**Effect of antibiotic treatment on the fecal metabolome of pseudorabies virus-infected mice (negative ion mode)**

Mice were treated with antibiotics to deplete their gut microbiota and then infected with pseudorabies virus, a swine alphaherpesvirus that is lethal and neurotropic in mice. Their feces at 2 days after infection are compared with those of infected mice that received no antibiotics.

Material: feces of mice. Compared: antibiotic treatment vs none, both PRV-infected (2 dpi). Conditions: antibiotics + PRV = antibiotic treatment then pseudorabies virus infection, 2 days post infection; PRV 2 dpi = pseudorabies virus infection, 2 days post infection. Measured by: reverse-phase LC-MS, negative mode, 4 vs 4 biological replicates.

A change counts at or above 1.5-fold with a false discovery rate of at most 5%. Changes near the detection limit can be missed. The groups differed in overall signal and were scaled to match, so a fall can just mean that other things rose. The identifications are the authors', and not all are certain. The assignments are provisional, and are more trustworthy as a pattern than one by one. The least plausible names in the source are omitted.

Of 93 compounds tested, 18 were higher and 20 lower in “antibiotics + PRV” than in “PRV 2 dpi”.

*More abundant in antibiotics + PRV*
- Xylose | 7.7x
- LPE 18:2 | 6.4x
- LPE 20:4 | 3.9x
- LPE 18:1 | 3.8x
- LPE 16:0 | 3.2x
- LPC 18:1 | 3.1x
- LPE 16:1 | 2.8x
- LPI 18:0 | 2.7x
- Indolelactic acid | 2.4x
- Taurochenodeoxycholic acid | 2.3x
- Glu-Tyr | 2.1x
- LPG 16:0 | 2.1x
- LPC 18:2 | 2.1x
- gamma-Glu-Ile | 2x
- Ferulic acid | 1.8x
- 7-Methylguanine | 1.8x
- Galactose | 1.6x
- 4-Pyridoxic acid | 1.5x

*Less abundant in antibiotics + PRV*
- 7-Hydroxy-3-oxocholanoic acid | 350x
- 12-Ketodeoxycholic acid | 150x
- Allolithocholic acid | 100x
- 11,14-Eicosadienoic acid | 37x
- N-Acetylgalactosamine | 21x
- Lithocholic acid | 20x
- N-Acetylneuraminic acid | 18x
- Pentadecanoic acid | 13x
- LPE 15:0 | 12x
- Enterolactone | 9x
- Isolithocholic acid | 7.7x
- FA 22:4 | 7x
- Xanthosine | 4.1x
- Lauric acid | 4x
- Dihydroferulic acid | 3.9x
- Myristic acid | 3.8x
- Adenine | 3.3x
- 11-Eicosenoic acid | 3.2x
- Adrenic acid | 3.1x
- Uracil | 2.6x

Bacterially produced secondary bile acids, including 7-hydroxy-3-oxocholanoic, 12-ketodeoxycholic, allolithocholic and lithocholic acid, fall by roughly 20- to 350-fold, and other microbial products such as enterolactone and dihydroferulic acid fall less, about 9- and 4-fold. Lysophospholipids (several LPE and LPC species) and the dietary sugar xylose are higher, as expected when fewer bacteria degrade them.